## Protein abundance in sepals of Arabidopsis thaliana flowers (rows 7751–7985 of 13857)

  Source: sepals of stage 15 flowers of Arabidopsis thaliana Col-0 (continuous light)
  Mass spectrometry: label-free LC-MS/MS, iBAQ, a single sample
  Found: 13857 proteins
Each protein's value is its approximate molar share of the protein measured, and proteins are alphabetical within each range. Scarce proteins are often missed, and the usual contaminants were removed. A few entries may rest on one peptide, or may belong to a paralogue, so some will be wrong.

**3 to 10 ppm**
gene name	accession	protein
4CL2	Q9S725	4-coumarate--CoA ligase 2
ABCA7	Q9STT5	ABC transporter A family member 7
ABCB21	Q9M1Q9	ABC transporter B family member 21
ABCB9	Q9M0M2	ABC transporter B family member 9
ABCG1	O80946	ABC transporter G family member 1
ACR5	Q9ZPQ8	ACT domain-containing protein ACR5
ADK	Q9ZUU1	Adenylate kinase 1, chloroplastic
AHL5	Q8GXB3	AT-hook motif nuclear-localized protein 5
ALF4	Q84VX3	Aberrant root formation protein 4
APC3	Q9LY28	Calcium-dependent mitochondrial ATP-magnesium/phosphate carrier protein 3
APR2	P92981	5'-adenylylsulfate reductase 2, chloroplastic
ARID5	Q0WNR6	AT-rich interactive domain-containing protein 5
ARO4	AT3G26600	
ARP6	Q8LGE3	Actin-related protein 6
ASIL2	Q9LJG8	Trihelix transcription factor ASIL2
At1g04830	AT1G04830	Ypt/Rab-GAP domain of gyp1p superfamily protein
AT1G07030	AT1G07030	
At1g07650	C0LGE0	Probable LRR receptor-like serine/threonine-protein kinase At1g07650
At1g08040	AT1G08040	Trimethylguanosine synthase (DUF707)
At1g12070	AT1G12070	At1g12070
At1g14710	AT1G14710	(thale cress) hypothetical protein
At1g15230	AT1G15230	Uncharacterized protein
At1g15810	AT1G15810	Small ribosomal subunit protein uS15c
AT1G18680	AT1G18680	
AT1G19740	AT1G19740	
At1g23960	Q8RXM6	UPF0725 protein At1g23960
At1g24267	AT1G24267	BZIP transcription factor, putative (DUF1664)
At1g27700	AT1G27700	AT1G27700 protein
AT1G30050	AT1G30050	
At1g30660	F4I6E6	Primase homolog protein
AT1G34770	AT1G34770	
At1g35340	AT1G35340	ATP-dependent protease La (LON) domain protein
At1g45110	AT1G45110	Tetrapyrrole methylase domain-containing protein
At1g47278	AT1G47278	IMS import disulfide relay-system CHCH-CHCH-like Cx9C domain-containing protein
At1g50140	AT1G50140	P-loop containing nucleoside triphosphate hydrolases superfamily protein
At1g50620	AT1G50620	PHD-type domain-containing protein
At1g52420	AT1G52420	(thale cress) hypothetical protein
At1g54680	AT1G54680	Translation initiation factor 3 subunit I
At1g55830	AT1G55830	(thale cress) hypothetical protein
At1g61760	AT1G61760	Late embryogenesis abundant (LEA) hydroxyproline-rich glycoprotein family
At1g67690	F4HTQ1	Probable thimet oligopeptidase
At1g73620	AT1G73620	Pathogenesis-related thaumatin superfamily protein
At1g75980	AT1G75980	Single hybrid motif superfamily protein
At1g76065	AT1G76065	LYR motif-containing protein 2
At1g77880	Q9SH13	Putative F-box protein At1g77880
At1g80530	AT1G80530	Major facilitator superfamily protein
At2g03780	AT2G03780	At2g03780
At2g03810	AT2G03810	Uncharacterized protein At2g03810
At2g10970	AT2G10970	Expressed protein
At2g11000	AT2G11000	Uncharacterized protein At2g11000
At2g14045	AT2G14045	At2g14045
At2g16250	C0LGK4	Probable LRR receptor-like serine/threonine-protein kinase At2g16250
At2g20950	AT2G20950	Phospholipase-like protein (PEARLI 4) family protein
At2g22690	AT2G22690	At2g22690
At2g26380	AT2G26380	Leucine-rich repeat (LRR) family protein
At2g35765	AT2G35765	Uncharacterized protein
At2g38780	AT2G38780	Cytochrome C oxidase subunit
At2g39170	AT2G39170	(thale cress) hypothetical protein
At2g39710	AT2G39710	Uncharacterized protein At2g39710
At2g40230	AT2G40230	(thale cress) hypothetical protein
At2g44540	O64889	Endoglucanase 12
At2g44770	AT2G44770	ELMO/CED-12 family protein
At3g03090	Q8L6Z8	D-xylose-proton symporter-like 1
At3g04010	AT3G04010	glucan endo-1,3-beta-D-glucosidase
At3g04560	AT3G04560	F7O18.3 protein
At3g07690	Q9S785	Glycerol-3-phosphate dehydrogenase [NAD(+)] At3g07690, cytosolic
AT3G10630	AT3G10630	Glycosyltransferase
AT3G13670	AT3G13670	
At3g15940	AT3G15940	Glycosyl transferase family 1 domain-containing protein
At3g17365	AT3G17365	S-adenosyl-L-methionine-dependent methyltransferases superfamily protein
At3g20720	AT3G20720	Amino-terminal region of chorein
At3g21390	Q8RXZ9	Mitochondrial thiamine diphosphate carrier 1
At3g25400	AT3G25400	dCTP pyrophosphatase 1
At3g25940	AT3G25940	DNA-directed RNA polymerase subunit
AT3G26780	AT3G26780	
At3g26990	AT3G26990	At3g26990
At3g27325	AT3G27325	GPI inositol-deacylase
At3g28050	Q94JU2	WAT1-related protein At3g28050
At3g45620	AT3G45620	Transducin/WD40 repeat-like superfamily protein
At3g52120	Q94C11	SURP and G-patch domain-containing protein 1-like protein
AT3G57220	AT3G57220	
At3g59845	AT3G59845	Zinc-binding dehydrogenase family protein
At3g60480	AT3G60480	StAR lipid transfer-like protein
At3g62330	AT3G62330	Zinc knuckle (CCHC-type) family protein
At4g00231	AT4G00231	MEE50
At4g02010	AT4G02010	AT4g02010/T10M13_2
At4g08940	AT4G08940	At4g08940
At4g11810	Q9T050	SPX domain-containing membrane protein At4g11810
At4g13110	AT4G13110	Uncharacterized protein At4g13110
At4g14200	AT4G14200	Uncharacterized protein At4g14200
At4g17790	AT4G17790	Uncharacterized protein At4g17790
At4g18372	AT4G18372	Small nuclear ribonucleoprotein family protein
At4g18905	AT4G18905	Transducin/WD40 repeat-like superfamily protein
At4g19060	Q84WD3	Probable disease resistance protein At4g19060
At4g23860	AT4G23860	PHD finger protein-like protein
At4g24590	AT4G24590	(thale cress) hypothetical protein
At4g28070	AT4G28070	AFG1-like ATPase family protein
At4g29530	Q9SU92	Thiamine phosphate phosphatase-like protein
At4g30500	AT4G30500	Uncharacterized protein AT4g30500
At4g35750	AT4G35750	AT4G35750 protein
At5g04910	AT5G04910	DNA repair REX1-B protein
At5g06240	AT5G06240	Emb2735
At5g10740	Q8LAY8	Probable protein phosphatase 2C 69
At5g11730	AT5G11730	At5g11730
At5g13310	AT5G13310	(thale cress) hypothetical protein
At5g13970	AT5G13970	U5 small nuclear ribonucleoprotein TSSC4
At5g14285	Q8GYK7	TLC domain-containing protein At5g14285
At5g16950	AT5G16950	Uncharacterized protein
At5g18470	AT5G18470	Bulb-type lectin domain-containing protein
At5g18950	Q8GYM2	Pentatricopeptide repeat-containing protein At5g18950
At5g19900	AT5G19900	PRLI-interacting factor A
At5g20560	AT5G20560	glucan endo-1,3-beta-D-glucosidase
At5g20580	AT5G20580	(thale cress) hypothetical protein
AT5G22340	AT5G22340	
At5g24450	AT5G24450	Transcription factor IIIC, subunit 5
At5g27990	AT5G27990	Pre-rRNA-processing protein TSR2
At5g30490	AT5G30490	(thale cress) hypothetical protein
At5g36290	Q93Y38	GDT1-like protein 3
AT5G41120	AT5G41120	
At5g57230	AT5G57230	Thioredoxin superfamily protein
At5g59700	Q9FN92	Probable receptor-like protein kinase At5g59700
At5g62280	AT5G62280	(thale cress) hypothetical protein
At5g63000	AT5G63000	Complex I assembly factor TIMMDC1, mitochondrial
At5g64690	AT5G64690	Uncharacterized protein
At5g64730	AT5G64730	WD repeat domain-containing protein 83
At5g65240	C0LGX1	Probable LRR receptor-like serine/threonine-protein kinase At5g65240
At5g65650	AT5G65650	Uncharacterized protein
ATG18F	Q9FH32	Autophagy-related protein 18f
ATILP1	AT1G17210	
ATJ16	Q8VXV4	Chaperone protein dnaJ 16
ATL48	Q7X843	RING-H2 finger protein ATL48
AVT1C	F4IUW3	Amino acid transporter AVT1C
B3GALT14	Q8L7M1	Probable beta-1,3-galactosyltransferase 14
B3GALT7	Q6NQB7	Beta-1,3-galactosyltransferase 7
BHLH111	Q9FYJ6	Transcription factor bHLH111
BRIX1-2	Q9C928	Ribosome biogenesis protein BRX1 homolog 2
BRIZ1	E5KGE0	BRAP2 RING ZnF UBP domain-containing protein 1
BXL2	Q94KD8	Probable beta-D-xylosidase 2
CDC48D	Q9SCN8	Cell division control protein 48 homolog D
CHR12	F4J9M5	Probable ATP-dependent DNA helicase CHR12
CLT2	A1L4X0	Protein CLT2, chloroplastic
CPK20	Q9ZV15	Calcium-dependent protein kinase 20
CRPK1	Q93YN1	Cold-responsive protein kinase 1
CRRSP17	Q9LRM2	Putative cysteine-rich repeat secretory protein 17
CSTF50	Q8L4J2	Cleavage stimulation factor subunit 50
CYP76C2	O64637	Cytochrome P450 76C2
CYP81F4	Q9SZU1	Cytochrome P450 81F4
DAR1	Q8W4F0	Protein DA1-related 1
DDR4	F4IDY7	DDT domain-containing protein DDR4
DMP4	Q8L928	Protein DMP4
DTX21	Q8W488	Protein DETOXIFICATION 21
DTX27	Q9FKQ1	Protein DETOXIFICATION 27
DWA2	Q6NPN9	WD repeat-containing protein DWA2
E1-BETA-2	O64688	Pyruvate dehydrogenase E1 component subunit beta-3, chloroplastic
GA2OX2	Q9XFR9	Gibberellin 2-beta-dioxygenase 2
GAD4	Q9ZPS3	Glutamate decarboxylase 4
GLO4	Q9LJH5	Peroxisomal (S)-2-hydroxyacid oxidase GLO4
GNAT3	Q940H2	GCN5-related N-acetyltransferase 3, chloroplastic
GYRBC	Q9SS38	DNA gyrase subunit B, chloroplastic
HRD1B	Q6NPT7	ERAD-associated E3 ubiquitin-protein ligase HRD1B
HSFA1B	O81821	Heat stress transcription factor A-1b
ICMEL1	Q8VYP9	Probable isoprenylcysteine alpha-carbonyl methylesterase ICMEL1
IF3-1	Q6NLP2	Translation initiation factor IF3-1, mitochondrial
IP5P2	Q9FUR2	Type I inositol polyphosphate 5-phosphatase 2
IRX14	Q8L707	Beta-1,4-xylosyltransferase IRX14
KIN7K	F4J8L3	Kinesin-like protein KIN-7K, chloroplastic
KIN8B	Q9SCJ4	Kinesin-like protein KIN-8B
KINUA	Q9FZ06	Kinesin-like protein KIN-UA
LAC10	Q6ID18	Laccase-10
LECRKS1	Q9M9E0	L-type lectin-domain containing receptor kinase S.1
LLG2	Q6NLF4	GPI-anchored protein LLG2
LPAT3	Q9SYC8	1-acyl-sn-glycerol-3-phosphate acyltransferase 3
MAG2	Q9STU3	RINT1-like protein MAG2
MAIL1	Q9SK32	Protein MAIN-LIKE 1
MAK3	O80438	N-alpha-acetyltransferase MAK3
MCU1	F4I111	Calcium uniporter protein 1, mitochondrial
MED8	Q4V3C1	Mediator of RNA polymerase II transcription subunit 8
MES7	O80472	Methylesterase 7
MRG1	Q94C32	Protein MRG1
NAC014	B5X570	NAC domain-containing protein 14
NERD	Q9SIV5	Zinc finger CCCH domain-containing protein 19
NET4A	F4KEW8	Protein NETWORKED 4A
NHL2	Q9SRN1	NDR1/HIN1-like protein 2
NOB1	Q9FLL1	RNA-binding NOB1-like protein
NOP2A	Q9FG73	25S rRNA (cytosine-C(5))-methyltransferase NOP2A
NPG1	Q8GZN1	Protein NPG1
NRPB4	O48890	DNA-directed RNA polymerase II subunit 4
NRPD4	Q6DBA5	DNA-directed RNA polymerases IV and V subunit 4
NTAQ1	O22944	Protein N-terminal glutamine amidohydrolase
NUDT9	Q8VYR2	Nudix hydrolase 9
NUP93B	F4J284	Nuclear pore complex protein NUP93B
OFUT36	Q9FK30	O-fucosyltransferase 36
ORP1C	Q8L751	Oxysterol-binding protein-related protein 1C
ORRM6	Q9FX45	Organelle RRM domain-containing protein 6, chloroplastic
PAL3	P45725	Phenylalanine ammonia-lyase 3
PAM71-HL	Q9T0H9	Protein PAM71-homolog, chloroplastic
PDIL1-5	A3KPF5	Protein disulfide isomerase-like 1-5
PGL1	Q9LMX8	Probable 6-phosphogluconolactonase 1
PHR1	Q94CL7	Protein PHOSPHATE STARVATION RESPONSE 1
PHYC	P14714	Phytochrome C
PILS6	Q9LZN2	Protein PIN-LIKES 6
PLM	Q9XIG2	Protein PHLOEM UNLOADING MODULATOR
PRS2	Q42583	Ribose-phosphate pyrophosphokinase 2, chloroplastic
PUB62	Q6DBN5	U-box domain-containing protein 62
PUX9	Q4V3D3	Plant UBX domain-containing protein 9
PYL4	O80920	Abscisic acid receptor PYL4
RABC2A	O49841	Ras-related protein RABC2a
RBL19	Q8LF05	Rhomboid-like protein 19
RPK2	Q9S7I6	LRR receptor-like serine/threonine-protein kinase RPK2
rsgA	Q4V399	Small ribosomal subunit biogenesis GTPase RsgA 1, mitochondrial
SAP13	Q9SCM4	Zinc finger AN1 and C2H2 domain-containing stress-associated protein 13
SCPL45	Q93Y09	Serine carboxypeptidase-like 45
SEI2	F4I340	Seipin-2
SEP3	O22456	Developmental protein SEPALLATA 3
SHH2	Q8RWJ7	Protein SAWADEE HOMEODOMAIN HOMOLOG 2
SLK1	Q0WVM7	Probable transcriptional regulator SLK1
SMG7L	Q9FZ99	Nonsense-mediated mRNA decay factor SMG7-like
SNL3	O48686	Paired amphipathic helix protein Sin3-like 3
SPL1	Q9SMX9	Squamosa promoter-binding-like protein 1
SRF3	Q6R2K3	Protein STRUBBELIG-RECEPTOR FAMILY 3
SUMM2	P60838	Disease resistance protein SUMM2
SUS5	F4K5W8	Sucrose synthase 5
TCP13	Q9S7W5	Transcription factor TCP13
TOR1	Q9T041	Microtubule-associated protein TORTIFOLIA1
UBC23	Q9ZVX1	Probable ubiquitin-conjugating enzyme E2 23
UGT72B3	Q9LNI1	UDP-glycosyltransferase 72B3
UGT84A2	Q9LVF0	UDP-glycosyltransferase 84A2
VIR	F4J8G7	Protein virilizer homolog
VTE5	Q9LZ76	Phytol kinase 1, chloroplastic
WDS	Q9FND4	WD repeat-containing protein WDS homolog
WRKY40	Q9SAH7	Probable WRKY transcription factor 40
WSD6	Q9M3B1	Wax ester synthase/diacylglycerol acyltransferase 6
XI-H	F4JM19	Myosin-14
XTH32	Q9SJL9	Probable xyloglucan endotransglucosylase/hydrolase protein 32
ZFP2	Q39261	Zinc finger protein 2